**PE 18:0_20:2**

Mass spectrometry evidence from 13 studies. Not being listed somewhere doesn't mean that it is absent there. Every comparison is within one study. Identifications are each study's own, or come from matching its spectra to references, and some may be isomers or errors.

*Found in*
  liver (Mus musculus)	3 studies
  HEK293T cells (Homo sapiens)	1 study
  breast cancer xenograft (Homo sapiens with Mus musculus)	1 study
  breast cancer xenograft (Homo sapiens with Mus musculus with Gallus gallus)	1 study
  786-O xenograft tumor (Homo sapiens with Mus musculus)	1 study
  H9 embryonic stem cells (Homo sapiens)	1 study
  OVCAR-8 cells (Homo sapiens)	1 study
  breast cancer cell lines (Homo sapiens)	1 study
  colon (Mus musculus)	1 study
  heart (Mus musculus)	1 study
  kidney (Mus musculus)	1 study
  retina (Mus musculus)	1 study

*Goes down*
  high-fat diet vs normal control chow [kidneys of 8-month-old female C57BL/6J mice]: 1.9x (n=3)